## Mouse liver metabolites on a 30% inulin diet versus regular chow (positive-mode LC-MS)

Young male C57BL/6J mice were fed for two weeks either standard AIN-93G chow or a diet in which 30% of the macronutrients were replaced with inulin. Inulin is a fructose polymer that escapes digestion in the small intestine and is fermented by gut bacteria into short-chain fatty acids. Livers were profiled by untargeted reverse-phase LC-MS.

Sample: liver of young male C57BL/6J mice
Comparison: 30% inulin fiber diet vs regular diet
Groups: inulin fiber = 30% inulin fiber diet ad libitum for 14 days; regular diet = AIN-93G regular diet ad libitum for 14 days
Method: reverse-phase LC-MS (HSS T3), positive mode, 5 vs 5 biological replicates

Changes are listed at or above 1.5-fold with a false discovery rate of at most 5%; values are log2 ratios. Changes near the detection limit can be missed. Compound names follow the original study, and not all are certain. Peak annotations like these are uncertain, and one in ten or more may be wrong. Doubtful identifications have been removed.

Of 170 compounds compared, 7 were higher and 11 lower in “inulin fiber” than in “regular diet”.

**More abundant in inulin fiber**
LPC 20:2: +1.2, 5/5 agree; 4-Guanidinobutanoic acid: +0.9, 5/5 agree; LPC 17:0: +0.9, 5/5 agree; Lysine: +0.8, 5/5 agree; Uric acid: +0.6, 5/5 agree; 1-Methyladenosine: +0.6, 5/5 agree; LPC 15:0: +0.6, 5/5 agree.

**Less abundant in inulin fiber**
Ser-Tyr: -2.4, 5/5 agree; DG 16:0_16:1: -1.9, 5/5 agree; PC 16:0_16:1: -1.5, 5/5 agree; PA 18:0_18:2: -1.2, 5/5 agree; LPE 16:1: -0.9, 5/5 agree; DG 16:0_18:1: -0.9, 5/5 agree; Phe-Ile: -0.9, 5/5 agree; Phe-Phe: -0.8, 5/5 agree; DG 16:0_18:3: -0.7, 5/5 agree; PC 16:0_18:1: -0.7, 5/5 agree; PC 14:0_16:0: -0.6, 5/5 agree.

Diacylglycerols and phosphatidylcholines containing palmitate with palmitoleate or oleate are lower, with diacylglycerol 16:0_16:1 down 3.8-fold. Several lysophosphatidylcholines (20:2, 17:0, 15:0), lysine and uric acid are higher. A few dipeptides, most markedly Ser-Tyr, fall.